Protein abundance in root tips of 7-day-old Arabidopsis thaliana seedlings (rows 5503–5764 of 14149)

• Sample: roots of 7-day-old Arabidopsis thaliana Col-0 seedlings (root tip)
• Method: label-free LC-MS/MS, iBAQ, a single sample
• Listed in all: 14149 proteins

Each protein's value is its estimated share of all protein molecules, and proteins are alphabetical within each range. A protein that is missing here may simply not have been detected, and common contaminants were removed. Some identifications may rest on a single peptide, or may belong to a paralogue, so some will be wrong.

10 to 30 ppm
gene	accession	description
AFB2	Q9LW29	Protein AUXIN SIGNALING F-BOX 2
AGD4	Q9SMX5	ADP-ribosylation factor GTPase-activating protein AGD4
ALDH3F1	Q70E96	Aldehyde dehydrogenase family 3 member F1
AMY3	Q94A41	Alpha-amylase 3, chloroplastic
ARID4	Q6NQ79	AT-rich interactive domain-containing protein 4
ARS1	Q9M8S7	Protein ABA AND ROS SENSITIVE 1
ASF1B	Q9LS09	Histone chaperone ASF1B
ASK1	P43288	Shaggy-related protein kinase alpha
At1g06960	Q8H1S6	U2 small nuclear ribonucleoprotein B'' 2
At1g07840	AT1G07840	AT1G07840 protein
At1g07970	AT1G07970	Cytochrome B561, amino-terminal protein
At1g09160	O80492	Probable protein phosphatase 2C 5
At1g11320	AT1G11320	GDSL esterase/lipase
AT1G14130	AT1G14130	
At1g14820	AT1G14820	AT1G14820 protein
At1g17330	AT1G17330	HD/PDEase domain-containing protein
At1g24570	AT1G24570	Transmembrane protein, putative (DUF707)
At1g24610	AT1G24610	(thale cress) hypothetical protein
At1g25420	AT1G25420	Uncharacterized protein At1g25420
At1g26520	AT1G26520	CobW C-terminal domain-containing protein
At1g28510	AT1G28510	(thale cress) hypothetical protein
At1g29530	AT1G29530	At1g29530
At1g32410	Q9AST6	Vacuolar protein sorting-associated protein 55 homolog
AT1G50120	AT1G50120	
At1g51540	AT1G51540	At1g51540
At1g56440	AT1G56440	TPR5
At1g56630	AT1G56630	Fungal lipase-type domain-containing protein
AT1G61980	AT1G61980	
At1g64710	Q8VZ49	Alcohol dehydrogenase-like 4
At1g65900	AT1G65900	Plant/protein
At1g67410	AT1G67410	Exostosin family protein
At1g70180	AT1G70180	Sterile alpha motif (SAM) domain-containing protein
AT1G70480	AT1G70480	
At1g71790	Q9M9G7	F-actin-capping protein subunit beta
At1g73240	AT1G73240	Nucleoporin protein Ndc1-Nup protein
At1g76440	AT1G76440	(thale cress) hypothetical protein
At2g18193	Q8GW96	AAA-ATPase At2g18193
At2g23120	AT2G23120	Expressed protein
At2g24330	Q9ZQ34	Uncharacterized protein At2g24330
At2g25620	Q9SLA1	Probable protein phosphatase 2C 22
At2g26680	AT2G26680	Expressed protein
At2g26920	AT2G26920	(thale cress) hypothetical protein
At2g28440	AT2G28440	En/Spm-like transposon protein
At2g31350	Q9SID3	Hydroxyacylglutathione hydrolase 2, mitochondrial
At2g32150	AT2G32150	Haloacid dehalogenase-like hydrolase (HAD) superfamily protein
At2g35900	AT2G35900	Mal d 1-associated protein
At2g36360	AT2G36360	AT2G36360 protein
At2g39750	O22285	Probable methyltransferase PMT11
At2g40110	AT2G40110	Protein yippee-like
At2g40800	AT2G40800	(thale cress) hypothetical protein
At2g42230	AT2G42230	TBCC domain-containing protein 1
AT2G43150	AT2G43150	
At2g43240	Q8GY97	CMP-sialic acid transporter 2
At2g44370	AT2G44370	At2g44370
At2g47060	O80719	Probable receptor-like protein kinase At2g47060
At3g02320	Q9SRU7	tRNA (guanine(26)-N(2))-dimethyltransferase 2
At3g02710	AT3G02710	ARM repeat superfamily protein
At3g03150	AT3G03150	(thale cress) hypothetical protein
At3g03610	AT3G03610	(thale cress) hypothetical protein
At3g04490	AT3G04490	Exportin-4
At3g04930	Q9CAV7	Probable transcription factor At3g04930
At3g04950	AT3G04950	SEC-C motif protein
At3g08890	AT3G08890	DUF538 family protein
AT3G10630	AT3G10630	Glycosyltransferase
AT3G13670	AT3G13670	
At3g13820	Q9LRW6	F-box protein At3g13820
At3g19120	AT3G19120	AT3g19120/MVI11_3
At3g19440	Q9LT72	RNA pseudouridine synthase 4, mitochondrial
At3g23540	AT3G23540	Serine aminopeptidase S33 domain-containing protein
At3g24080	AT3G24080	KRR1 family protein
At3g49725	Q0WTB4	GTP-binding protein At3g49725, chloroplastic
At3g50120	AT3G50120	Uncharacterized protein
At3g52610	AT3G52610	GATA zinc finger protein
At3g56820	AT3G56820	AT3g56820/T8M16_150
At3g62080	AT3G62080	Uncharacterized protein At3g62080
At4g09150	AT4G09150	T-complex protein 11
At4g12770	Q0WQ57	Auxilin-related protein 2
AT4G17140	AT4G17140	
AT4G17420	AT4G17420	
At4g18593	Q570P7	Probable inactive dual specificity protein phosphatase-like At4g18593
At4g22080	O65456	Probable pectate lyase 16
At4g23760	AT4G23760	CHCH domain-containing protein
AT4G23820	AT4G23820	
At4g23860	AT4G23860	PHD finger protein-like protein
At4g25610	AT4G25610	C2H2-type domain-containing protein
At4g26310	AT4G26310	Elongation factor P (EF-P) family protein
At4g27020	AT4G27020	AT4g27020/F10M23_360
At4g28820	AT4G28820	At4g28820
At4g39860	AT4G39860	DUF4057 domain-containing protein
At5g04060	Q9LZA4	Probable methyltransferase PMT7
AT5G04750	AT5G04750	
At5g04910	AT5G04910	DNA repair REX1-B protein
At5g07360	AT5G07360	Amidase family protein
At5g09450	Q94B59	Pentatricopeptide repeat-containing protein At5g09450, mitochondrial
At5g10060	AT5G10060	Uncharacterized protein At5g10060
At5g11640	AT5G11640	Thioredoxin superfamily protein
At5g11760	AT5G11760	(thale cress) hypothetical protein
At5g12190	Q9FMP4	Splicing factor 3B subunit 6-like protein
At5g13360	AT5G13360	Auxin-responsive GH3 family protein
At5g16120	AT5G16120	Serine aminopeptidase S33 domain-containing protein
At5g16930	AT5G16930	AAA+ ATPase domain-containing protein
At5g17510	AT5G17510	Glutamine-rich protein
At5g19130	AT5G19130	GPI transamidase component family protein / Gaa1-like family protein
At5g25820	AT5G25820	Exostosin family protein
At5g26760	F4K1B1	Putative RNA polymerase II subunit B1 CTD phosphatase RPAP2 homolog
AT5G35690	AT5G35690	
At5g40020	AT5G40020	Thaumatin-like protein
At5g41940	AT5G41940	Rab-GAP TBC domain-containing protein
AT5G42000	AT5G42000	
AT5G42860	AT5G42860	
AT5G45480	AT5G45480	
At5g46850	AT5G46850	Phosphatidylinositol-glycan biosynthesis class X-like protein
At5g48680	AT5G48680	At5g48680
At5g49220	AT5G49220	(thale cress) hypothetical protein
At5g56140	Q9FKT4	KH domain-containing protein At5g56140
At5g57370	AT5G57370	U4/U6.U5 small nuclear ribonucleoprotein 27kDa protein domain-containing protein
At5g58330	Q8H1E2	Malate dehydrogenase [NADP], chloroplastic
At5g58530	AT5G58530	Glutaredoxin domain-containing protein
At5g59540	Q9LTH7	1-aminocyclopropane-1-carboxylate oxidase homolog 12
At5g63180	Q93Z25	Probable pectate lyase 22
At5g64090	AT5G64090	Hyccin
At5g65490	Q9LSM5	Protein ecdysoneless homolog
At5g67050	AT5G67050	Alpha/beta-Hydrolases superfamily protein
At5g67150	AT5G67150	HXXXD-type acyl-transferase family protein
ATILP1	AT1G17210	
AUG5	Q9FMB4	AUGMIN subunit 5
B''DELTA	Q9SLI8	Probable serine/threonine protein phosphatase 2A regulatory subunit B''delta
B'GAMMA	Q8RW96	Serine/threonine protein phosphatase 2A 59 kDa regulatory subunit B' gamma isoform
B3GALT14	Q8L7M1	Probable beta-1,3-galactosyltransferase 14
BAGP1	Q8W4D4	BAG-associated GRAM protein 1
BGAL9	Q9SCV3	Beta-galactosidase 9
BI-1	Q9LD45	Bax inhibitor 1
BIA1	O23393	BAHD acyltransferase BIA1
BSK6	Q9M324	Serine/threonine-protein kinase BSK6
BSK8	Q9FHD7	Serine/threonine-protein kinase BSK8
CALS2	Q9SL03	Callose synthase 2
CAR11	Q9FIK8	Protein C2-DOMAIN ABA-RELATED 11
CHIB1	P19172	Acidic endochitinase
CHLI1	P16127	Magnesium-chelatase subunit ChlI-1, chloroplastic
CIPK23	Q93VD3	CBL-interacting serine/threonine-protein kinase 23
CIPK8	Q9STV4	CBL-interacting serine/threonine-protein kinase 8
CKL3	Q93Z18	Casein kinase 1-like protein 3
CMT3	Q94F88	DNA (cytosine-5)-methyltransferase CMT3
CP31B	Q9FGS0	RNA-binding protein CP31B, chloroplastic
CSLD2	Q9LFL0	Cellulose synthase-like protein D2
CSTF50	Q8L4J2	Cleavage stimulation factor subunit 50
CYP21-3	Q94A16	Peptidyl-prolyl cis-trans isomerase CYP21-3, mitochondrial
CYP79F1	Q949U1	Dihomomethionine N-hydroxylase
DEGP2	O82261	Protease Do-like 2, chloroplastic
DER1	Q8VZU9	Derlin-1
DI19-1	Q39083	Protein DEHYDRATION-INDUCED 19
DIR23	Q84TH6	Dirigent protein 23
ELIP2	Q94K66	Early light-induced protein 2, chloroplastic
ENODL2	Q9T076	Early nodulin-like protein 2
ENP1	Q8RWS4	Bystin
ESD4	Q94F30	Ubiquitin-like-specific protease ESD4
ESP3	Q8VY00	Pre-mRNA-splicing factor ATP-dependent RNA helicase DEAH1
EXO70C2	Q9FFX6	Exocyst complex component EXO70C2
FAR5	Q0WRB0	Probable fatty acyl-CoA reductase 5
FIE	Q9LT47	Polycomb group protein FERTILIZATION-INDEPENDENT ENDOSPERM
FPA	Q8LPQ9	Flowering time control protein FPA
FPP1	Q9CAP9	Filament-like plant protein 1
GAE3	O81312	UDP-glucuronate 4-epimerase 3
GH3.6	Q9LSQ4	Indole-3-acetic acid-amido synthetase GH3.6
GIF2	Q9MAL9	GRF1-interacting factor 2
GN	Q42510	ARF guanine-nucleotide exchange factor GNOM
GOS11	Q9LMP7	Golgi SNAP receptor complex member 1-1
GRIK1	Q93V58	Serine/threonine-protein kinase GRIK1
GSTU9	Q9FUT0	Glutathione S-transferase U9
HDA2	Q944K3	Histone deacetylase 2
HIPP06	Q9LZF1	Heavy metal-associated isoprenylated plant protein 6
HO3	Q9C9L4	Heme oxygenase 3, chloroplastic
HOZ	Q8LDU1	Non-canonical heme oxygenase HOZ, chloroplastic
HSCB	Q8L7K4	Iron-sulfur cluster co-chaperone protein HscB homolog
IAN9	F4HT21	Immune-associated nucleotide-binding protein 9
ILL3	O81641	IAA-amino acid hydrolase ILR1-like 3
IRX10	Q9FZJ1	Probable beta-1,4-xylosyltransferase IRX10
IRX10L	Q940Q8	Probable beta-1,4-xylosyltransferase IRX10L
JMJ14	Q8GUI6	Lysine-specific demethylase JMJ14
KCS2	Q5XEP9	3-ketoacyl-CoA synthase 2
KELP	O65155	RNA polymerase II transcriptional coactivator KELP
KIN7K	F4J8L3	Kinesin-like protein KIN-7K, chloroplastic
LOX6	Q9CAG3	Lipoxygenase 6, chloroplastic
LPAT1	Q8GXU8	1-acyl-sn-glycerol-3-phosphate acyltransferase LPAT1, chloroplastic
LST8-1	Q9LV27	Target of rapamycin complex subunit LST8-1
LYM3	Q6NPN4	LysM domain-containing GPI-anchored protein 3
MAD1	Q9LTY1	Mitotic spindle checkpoint protein MAD1
MED18	Q9SJZ6	Mediator of RNA polymerase II transcription subunit 18
MEFG1	Q9C641	Elongation factor G-1, mitochondrial
MGP4	Q9M146	UDP-D-xylose:L-fucose alpha-1,3-D-xylosyltransferase MGP4
MON1	Q9SKN1	Vacuolar fusion protein MON1 homolog
MORF3	Q84JZ6	Multiple organellar RNA editing factor 3, mitochondrial
MOS1	Q9SB63	Protein MODIFIER OF SNC1 1
MPK2	Q39022	Mitogen-activated protein kinase 2
MUB1	Q9MAB9	Membrane-anchored ubiquitin-fold protein 1
NADKC	Q0WUY1	Calmodulin calcium-dependent NAD kinase
NEDD1	B3H5K9	Protein NEDD1
NFS2	Q93WX6	Cysteine desulfurase 1, chloroplastic
NTRC	O22229	NADPH-dependent thioredoxin reductase 3
NUP96	Q8LLD0	Nuclear pore complex protein NUP96
OCT5	Q9SAK7	Organic cation/carnitine transporter 5
OSCA1.8	Q9FVQ5	Hyperosmolality-gated Ca2+ permeable channel 1.8
OSM34	P50700	Osmotin-like protein OSM34
P67	Q8GWE0	Pentatricopeptide repeat-containing protein At4g16390, chloroplastic
PAI2	Q42527	N-(5'-phosphoribosyl)anthranilate isomerase 2, chloroplastic
PAP6	Q9LW57	Plastid-lipid-associated protein 6, chloroplastic
PDS	Q07356	15-cis-phytoene desaturase, chloroplastic/chromoplastic
PEPR1	Q9SSL9	Leucine-rich repeat receptor-like protein kinase PEPR1
PIR	Q5S2C3	Protein PIR
PMP22	Q9ZS51	Peroxisomal membrane protein PMP22
POLD1	Q9LVN7	DNA polymerase delta catalytic subunit
POLD2	O48520	DNA polymerase delta small subunit
PRORP3	F4JKB6	Proteinaceous RNase P 3
PSD1	Q84V22	Phosphatidylserine decarboxylase proenzyme 1, mitochondrial
PUMP2	Q9ZWG1	Mitochondrial uncoupling protein 2
PYL2	O80992	Abscisic acid receptor PYL2
RCF3	Q8W4B1	RNA-binding KH domain-containing protein RCF3
RER1A	O48670	Protein RER1A
RGLG3	Q8RX26	E3 ubiquitin-protein ligase RGLG3
RH50	Q8GUG7	DEAD-box ATP-dependent RNA helicase 50
RLF	Q9LXD1	Cytochrome b5 domain-containing protein RLF
RNL	Q0WL81	tRNA ligase 1
ROD1	Q9LVZ7	Phosphatidylcholine:diacylglycerol cholinephosphotransferase 1
RPA1B	Q9SD82	Replication protein A 70 kDa DNA-binding subunit B
RPA3B	Q6NLG7	Replication protein A 14 kDa subunit B
RPL15	P25873	Large ribosomal subunit protein uL15c
RPL4	O50061	Large ribosomal subunit protein uL4c
RPL5	O04603	Large ribosomal subunit protein uL5c
rpoA	P56762	DNA-directed RNA polymerase subunit alpha
RPS16-1	O65686	Small ribosomal subunit protein bS16cy
RPS9	Q9XJ27	Small ribosomal subunit protein uS9c
RS2Z32	Q9FYB7	Serine/arginine-rich splicing factor RS2Z32
SBE2.1	O23647	1,4-alpha-glucan-branching enzyme 2-1, chloroplastic/amyloplastic
SBT4.14	Q9LLL8	Subtilisin-like protease SBT4.14
SCPL35	Q9LEY1	Serine carboxypeptidase-like 35
SDH2-3	Q9FJP9	Succinate dehydrogenase [ubiquinone] iron-sulfur subunit 3, mitochondrial
SEC5B	F4HWE6	Exocyst complex component SEC5B
SGT1A	Q9SUR9	Protein SGT1 homolog A
SIA2	Q8RY00	Sialyltransferase-like protein 2
SMC4	Q9FJL0	Structural maintenance of chromosomes protein 4
SMP2	O23174	Pre-mRNA-splicing factor SLU7-B
SRF8	Q6R2J8	Protein STRUBBELIG-RECEPTOR FAMILY 8
SRK2B	Q9C958	Serine/threonine-protein kinase SRK2B
STR11	Q0WWT7	Rhodanese-like domain-containing protein 11, chloroplastic
SWEETIE	F4HRS2	Protein SWEETIE
TENA_E	Q9ASY9	Bifunctional TENA-E protein
THO5B	F4K4J0	THO complex subunit 5B
TIFY3B	Q9C5K8	Protein TIFY 3B
TON1B	Q9FQ24	Protein TONNEAU 1b
TUN	Q8L7M0	UDP-glycosyltransferase TURAN
UBC5	P42749	Ubiquitin-conjugating enzyme E2 5
UBP2	Q8W4N3	Ubiquitin carboxyl-terminal hydrolase 2
UDP-GALT1	Q9C521	UDP-galactose transporter 1
UGT79B11	Q9XIQ4	UDP-glycosyltransferase 79B11
UNE12	O22768	Transcription factor UNE12
UTR3	Q9M9S6	UDP-galactose/UDP-glucose transporter 3
VAD1	F4HVW5	Protein VASCULAR ASSOCIATED DEATH 1, chloroplastic
VIP4	Q9FNQ0	Protein LEO1 homolog
VIP5	Q9C950	Protein RTF1 homolog
VPS24-1	Q9FFB3	Vacuolar protein sorting-associated protein 24 homolog 1
WIT2	A8MQR0	WPP domain-interacting tail-anchored protein 2
XI-H	F4JM19	Myosin-14